## Metabolites in blood plasma of estrus-synchronized Huyang ewes after saline injection (positive ion mode)

Ewes of the Huyang breed were synchronized with a flurogestone acetate vaginal sponge for 12 days and received equine chorionic gonadotropin when it was removed. In place of the GnRH agonist triptorelin studied for its effect on fertility, they were injected with saline 48 h after sponge removal and inseminated at 58 h. Heparin plasma collected 7 days after the injection, during the pre-implantation period, was extracted with methanol and analysed by untargeted LC-MS/MS in positive ion mode.

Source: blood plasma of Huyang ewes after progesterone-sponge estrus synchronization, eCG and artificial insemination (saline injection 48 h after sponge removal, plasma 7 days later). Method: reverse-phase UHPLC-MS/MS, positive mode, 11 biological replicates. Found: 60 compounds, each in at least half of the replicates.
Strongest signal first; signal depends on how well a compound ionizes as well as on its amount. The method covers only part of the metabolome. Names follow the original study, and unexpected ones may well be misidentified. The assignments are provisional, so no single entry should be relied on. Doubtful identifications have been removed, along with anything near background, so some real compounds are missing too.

{"Rank": 1, "Compound": "Betaine"}
{"Rank": 2, "Compound": "Phenylalanine"}
{"Rank": 3, "Compound": "Carnitine"}
{"Rank": 4, "Compound": "Valine"}
{"Rank": 5, "Compound": "Creatine"}
{"Rank": 6, "Compound": "CAR 2:0"}
{"Rank": 7, "Compound": "Tryptophan"}
{"Rank": 8, "Compound": "Hydroxyproline"}
{"Rank": 9, "Compound": "LPC 20:4"}
{"Rank": 10, "Compound": "Taurocholic acid"}
{"Rank": 11, "Compound": "Proline"}
{"Rank": 12, "Compound": "Phenylacetylglycine"}
{"Rank": 13, "Compound": "Glutamine"}
{"Rank": 14, "Compound": "Arginine"}
{"Rank": 15, "Compound": "PC 18:1_18:2"}
{"Rank": 16, "Compound": "Creatinine"}
{"Rank": 17, "Compound": "Methionine"}
{"Rank": 18, "Compound": "Kynurenine"}
{"Rank": 19, "Compound": "5-Hydroxyindoleacetic acid"}
{"Rank": 20, "Compound": "Choline"}
{"Rank": 21, "Compound": "1-Methylhistidine"}
{"Rank": 22, "Compound": "SM 18:1;O2/18:0"}
{"Rank": 23, "Compound": "Methionine sulfoxide"}
{"Rank": 24, "Compound": "CAR 3:0"}
{"Rank": 25, "Compound": "Lysine"}
{"Rank": 26, "Compound": "Glutamic acid"}
{"Rank": 27, "Compound": "Histidine"}
{"Rank": 28, "Compound": "Hypoxanthine"}
{"Rank": 29, "Compound": "LPC 20:0"}
{"Rank": 30, "Compound": "N-Acetylornithine"}
{"Rank": 31, "Compound": "CAR 18:0"}
{"Rank": 32, "Compound": "Indole-3-acetic acid"}
{"Rank": 33, "Compound": "N6,N6,N6-Trimethyllysine"}
{"Rank": 34, "Compound": "2-Oxoglutaric acid"}
{"Rank": 35, "Compound": "Stachydrine"}
{"Rank": 36, "Compound": "CAR 16:0"}
{"Rank": 37, "Compound": "Sphingosine"}
{"Rank": 38, "Compound": "CAR 18:1"}
{"Rank": 39, "Compound": "N4-Acetylcytidine"}
{"Rank": 40, "Compound": "Ornithine"}
{"Rank": 41, "Compound": "Thymidine"}
{"Rank": 42, "Compound": "Threonine"}
{"Rank": 43, "Compound": "Cortisol"}
{"Rank": 44, "Compound": "Pantothenic acid"}
{"Rank": 45, "Compound": "CAR 10:0"}
{"Rank": 46, "Compound": "Sphinganine"}
{"Rank": 47, "Compound": "CAR 6:0"}
{"Rank": 48, "Compound": "Phenylacetylglutamine"}
{"Rank": 49, "Compound": "Serine"}
{"Rank": 50, "Compound": "CAR 16:1"}
{"Rank": 51, "Compound": "N2,N2-Dimethylguanosine"}
{"Rank": 52, "Compound": "Cytidine"}
{"Rank": 53, "Compound": "Cortisone"}
{"Rank": 54, "Compound": "PC 16:0_16:1"}
{"Rank": 55, "Compound": "Uridine"}
{"Rank": 56, "Compound": "PC 18:0_18:1"}
{"Rank": 57, "Compound": "CAR 18:2"}
{"Rank": 58, "Compound": "Uric acid"}
{"Rank": 59, "Compound": "Bilirubin"}
{"Rank": 60, "Compound": "N-Acetyltryptophan"}

The top of the list is made up of betaine, free amino acids such as phenylalanine and valine, carnitine with acetylcarnitine, and creatine, all small polar nutrients carried in plasma. Stachydrine, a plant betaine, most likely comes from the forage diet. Intensities in positive mode reflect ionization efficiency as well as amount, so compounds cannot be compared directly by rank.